## Lipid mediators in mouse bronchoalveolar lavage fluid over the course of influenza A (PR8) infection

C57BL/6 mice were infected with the mouse-adapted influenza A strain A/Puerto Rico/8/34 (PR8) and their airways were lavaged with saline at 6, 9, 11, 13 and 19 days, alongside mock-infected mice given PBS and lavaged at day 19. Oxygenated fatty acids, including prostaglandins, leukotrienes, lipoxins, HETEs and their docosahexaenoic and linoleic acid counterparts, were measured by targeted LC-MS/MS with isotope-labelled standards. These mediators are made by cyclooxygenases, lipoxygenases and cytochrome P450 enzymes and help drive and resolve inflammation.

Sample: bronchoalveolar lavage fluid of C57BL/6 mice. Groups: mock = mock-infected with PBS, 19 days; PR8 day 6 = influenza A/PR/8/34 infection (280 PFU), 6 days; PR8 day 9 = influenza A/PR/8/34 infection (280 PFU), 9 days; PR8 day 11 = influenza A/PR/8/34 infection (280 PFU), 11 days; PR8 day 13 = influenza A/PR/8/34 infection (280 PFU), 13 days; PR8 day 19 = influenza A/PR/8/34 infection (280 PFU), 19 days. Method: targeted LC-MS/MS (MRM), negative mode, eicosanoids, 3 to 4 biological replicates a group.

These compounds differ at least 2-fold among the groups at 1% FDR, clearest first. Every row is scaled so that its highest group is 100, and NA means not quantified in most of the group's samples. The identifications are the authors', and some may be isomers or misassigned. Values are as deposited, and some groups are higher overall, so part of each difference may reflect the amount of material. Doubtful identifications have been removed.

  LXA4  mock = <1, PR8 day 6 = 59, PR8 day 9 = 93, PR8 day 11 = 100, PR8 day 13 = 49, PR8 day 19 = 6
  8-HDoHE  mock = 4, PR8 day 6 = 84, PR8 day 9 = 100, PR8 day 11 = 75, PR8 day 13 = 43, PR8 day 19 = 21
  19(20)-EpDPE  mock = 3, PR8 day 6 = 84, PR8 day 9 = 100, PR8 day 11 = 73, PR8 day 13 = 38, PR8 day 19 = 23
  9-HETE  mock = 5, PR8 day 6 = 70, PR8 day 9 = 100, PR8 day 11 = 76, PR8 day 13 = 49, PR8 day 19 = 20
  5,6-EET  mock = 2, PR8 day 6 = 100, PR8 day 9 = 94, PR8 day 11 = 26, PR8 day 13 = 26, PR8 day 19 = 16
  19,20-DiHDPA  mock = 4, PR8 day 6 = 81, PR8 day 9 = 100, PR8 day 11 = 63, PR8 day 13 = 31, PR8 day 19 = 14
  9,10-EpOME  mock = <1, PR8 day 6 = 100, PR8 day 9 = 71, PR8 day 11 = 6, PR8 day 13 = 4, PR8 day 19 = 3
  20-HDoHE  mock = 3, PR8 day 6 = 93, PR8 day 9 = 100, PR8 day 11 = 71, PR8 day 13 = 37, PR8 day 19 = 22
  16(17)-EpDPE  mock = 5, PR8 day 6 = 93, PR8 day 9 = 100, PR8 day 11 = 59, PR8 day 13 = 34, PR8 day 19 = 25
  7-HDoHE  mock = 5, PR8 day 6 = 100, PR8 day 9 = 97, PR8 day 11 = 81, PR8 day 13 = 35, PR8 day 19 = 22
  11,12-DiHETrE  mock = 5, PR8 day 6 = 50, PR8 day 9 = 100, PR8 day 11 = 50, PR8 day 13 = 30, PR8 day 19 = 10
  15-HETE  mock = 5, PR8 day 6 = 99, PR8 day 9 = 100, PR8 day 11 = 67, PR8 day 13 = 44, PR8 day 19 = 26
  14,15-DiHETrE  mock = 7, PR8 day 6 = 58, PR8 day 9 = 100, PR8 day 11 = 48, PR8 day 13 = 26, PR8 day 19 = 11
  12,13-EpOME  mock = 2, PR8 day 6 = 100, PR8 day 9 = 73, PR8 day 11 = 16, PR8 day 13 = 12, PR8 day 19 = 7
  8,9-EET  mock = 5, PR8 day 6 = 100, PR8 day 9 = 87, PR8 day 11 = 21, PR8 day 13 = 25, PR8 day 19 = 15
  13-OxoODE  mock = 3, PR8 day 6 = 62, PR8 day 9 = 100, PR8 day 11 = 44, PR8 day 13 = 24, PR8 day 19 = 17
  13-HODE  mock = 5, PR8 day 6 = 73, PR8 day 9 = 100, PR8 day 11 = 52, PR8 day 13 = 31, PR8 day 19 = 18
  14-HDoHE  mock = 9, PR8 day 6 = 82, PR8 day 9 = 100, PR8 day 11 = 36, PR8 day 13 = 28, PR8 day 19 = 31
  9,10-DiHOME  mock = 8, PR8 day 6 = 88, PR8 day 9 = 100, PR8 day 11 = 30, PR8 day 13 = 18, PR8 day 19 = 11
  12-HEPE  mock = 9, PR8 day 6 = 100, PR8 day 9 = 69, PR8 day 11 = 21, PR8 day 13 = 16, PR8 day 19 = 27
  Prostaglandin E2  mock = 11, PR8 day 6 = 80, PR8 day 9 = 86, PR8 day 11 = 100, PR8 day 13 = 49, PR8 day 19 = 16
  11-HDoHE  mock = 15, PR8 day 6 = 71, PR8 day 9 = 100, PR8 day 11 = 84, PR8 day 13 = 31, PR8 day 19 = 17
  11-trans-LTE4  mock = 4, PR8 day 6 = 57, PR8 day 9 = 47, PR8 day 11 = 67, PR8 day 13 = 100, PR8 day 19 = 19
  8,9-DiHETrE  mock = 5, PR8 day 6 = 74, PR8 day 9 = 100, PR8 day 11 = 66, PR8 day 13 = 22, PR8 day 19 = 5
  13,14-Dihydro-15-keto-PGE2  mock = 10, PR8 day 6 = 69, PR8 day 9 = 100, PR8 day 11 = 77, PR8 day 13 = 43, PR8 day 19 = 14
  10-HDoHE  mock = 6, PR8 day 6 = 96, PR8 day 9 = 100, PR8 day 11 = 67, PR8 day 13 = 34, PR8 day 19 = 18
  LTE4  mock = 6, PR8 day 6 = 100, PR8 day 9 = 35, PR8 day 11 = 43, PR8 day 13 = 58, PR8 day 19 = 24
  5,6-DHET  mock = 11, PR8 day 6 = 100, PR8 day 9 = 57, PR8 day 11 = 41, PR8 day 13 = 21, PR8 day 19 = 11
  19-HETE  mock = 100, PR8 day 6 = 28, PR8 day 9 = 31, PR8 day 11 = 21, PR8 day 13 = 37, PR8 day 19 = 44

Epoxides of linoleic and arachidonic acid (9,10- and 12,13-EpOME, 5,6- and 8,9-EET) peak at day 6 and fall sharply by day 11, while many docosahexaenoic acid-derived hydroxy and epoxy products peak at day 9. LXA4 peaks at day 11 and 11-trans-LTE4 at day 13, whereas 19-HETE is highest in the mock-infected lungs. Lavage fluid picks up both inflammatory cells and exudate, so part of the rise may reflect cells recruited to the infected lung; the only controls were sampled at day 19.